## Acetoacetic acid

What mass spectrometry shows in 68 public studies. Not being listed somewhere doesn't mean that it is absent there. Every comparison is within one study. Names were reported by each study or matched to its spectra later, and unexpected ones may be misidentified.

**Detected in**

• blood serum (Homo sapiens)	10 studies
• blood plasma (Homo sapiens)	8 studies
• blood serum (Mus musculus)	5 studies
• feces (Mus musculus)	4 studies
• blood plasma (Mus musculus)	2 studies
• liver (Mus musculus)	2 studies
• heart (Mus musculus)	2 studies
• brain (Mus musculus)	2 studies
• blood plasma (Ovis aries)	2 studies
• jejunum (Bos grunniens)	1 study
• jejunum (Bos grunniens with Escherichia coli)	1 study
• jejunum (Bos grunniens with Escherichia coli with Pediococcus pentosaceus)	1 study
• milk (Bos taurus)	1 study
• blood serum (Bos taurus)	1 study
• blood plasma (Capra hircus)	1 study
• semen (Capra hircus)	1 study
• uterus (Capra hircus)	1 study
• seminal plasma (Gallus gallus)	1 study
• jejunal contents (Gallus gallus)	1 study
• dried blood spot (Homo sapiens)	1 study
• cerebrospinal fluid (Homo sapiens)	1 study
• biliary organoids (Homo sapiens)	1 study
• Hep3B cells (Homo sapiens)	1 study
• U2OS cells (Homo sapiens)	1 study
• SCC13 cells (Homo sapiens)	1 study
• ciPTEC-14.4 cells (Homo sapiens)	1 study
• feces (Homo sapiens)	1 study
• ascending aorta (Homo sapiens)	1 study
• HepG2 cells (Homo sapiens)	1 study
• femur (Mus musculus)	1 study
• colon contents (Mus musculus)	1 study
• jejunum (Mus musculus)	1 study
• colon (Mus musculus)	1 study
• cecal contents (Mus musculus)	1 study
• subcutaneous adipose tissue (Mus musculus)	1 study
• urine (Mus musculus)	1 study
• liver (Oncorhynchus mykiss)	1 study
• blood serum (Ovis aries)	1 study
• esophagus (Rattus norvegicus)	1 study
• feces (Rattus norvegicus)	1 study
• myocardium (Rattus norvegicus)	1 study
• cultured cells (Staphylococcus aureus)	1 study

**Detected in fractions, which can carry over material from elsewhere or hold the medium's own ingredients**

• adipocytes differentiated from stromal vascular cells, culture medium (Mus musculus)	1 study

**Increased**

• ketogenic diet vs control purified diet, at baseline (0 h), in blood serum of mice: 2.9-fold (n=5)
• ketogenic diet vs chow, at baseline (0 h), in blood serum of mice: 6.1-fold (n=5)
• fatal vs asymptomatic COVID-19, in serum of adult COVID-19 patients without major comorbidities: 1.6-fold (n=16)
• calorie restriction (fasted overnight) vs ad libitum feeding (not fasted), in blood serum of 87-week-old female C57BL/6J mice: 5.9-fold (n=8)
• calorie restriction in two meals (fasted overnight) vs ad libitum feeding (not fasted), in blood serum of 87-week-old female C57BL/6J mice: 7-fold (n=8)
• 4 h time-restricted feeding (fasted overnight) vs ad libitum feeding (not fasted), in blood serum of 87-week-old female C57BL/6J mice: 3.3-fold (n=7)
• 8 h time-restricted feeding (fasted overnight) vs ad libitum feeding (not fasted), in blood serum of 87-week-old female C57BL/6J mice: 3.2-fold (n=7)
• tylosin-selected macrolide-resistant strain vs sensitive parent strain, in Streptococcus suis ATCC 700794 cells grown in Todd-Hewitt broth to exponential phase: 2.9-fold (n=6)